# Positive-mode metabolites in caecal contents of unstressed male rats

Caecal contents from male control rats in a four-week chronic restraint stress study were analysed by untargeted LC-MS in positive ion mode. Caecal material holds host secretions such as bile together with the products of bacterial fermentation.

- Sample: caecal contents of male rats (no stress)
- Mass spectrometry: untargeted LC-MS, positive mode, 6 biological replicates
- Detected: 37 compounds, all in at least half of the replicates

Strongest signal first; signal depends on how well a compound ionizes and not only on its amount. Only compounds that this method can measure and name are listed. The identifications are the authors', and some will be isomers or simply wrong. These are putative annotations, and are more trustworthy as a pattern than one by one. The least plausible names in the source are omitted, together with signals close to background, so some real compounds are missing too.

- Stercobilinogen
- Stercobilin
- Hypoxanthine
- LPC 18:0
- Isoleucine
- 7-Ketolithocholic acid
- Choline
- Leu-Leu
- LPC 15:0
- Thr-Leu
- 12,13-DiHOME
- Pipecolic acid
- 7-Methylguanine
- Urocanic acid
- Lys-Ile
- Val-Phe
- Ile-Arg
- Thr-Pro
- Phe-Thr
- Ile-Thr
- Carnitine
- Thymine
- His-Leu
- Met-Pro
- Lys-Val
- Histidine
- Cytosine
- Leu-Asp
- Asn-Lys
- Leu-Lys
- Ala-Ala
- 4-Pyridoxic acid
- Xanthurenic acid
- Phosphate
- 5-Hydroxyindoleacetic acid
- 5-Acetamidovaleric acid
- Glycine

Stercobilinogen and stercobilin, formed when gut bacteria reduce bilirubin from bile, lead the list. Other microbial or bile-derived products appear further down, including 7-ketolithocholic acid and pipecolic acid, alongside many short dipeptides and lysophosphatidylcholines.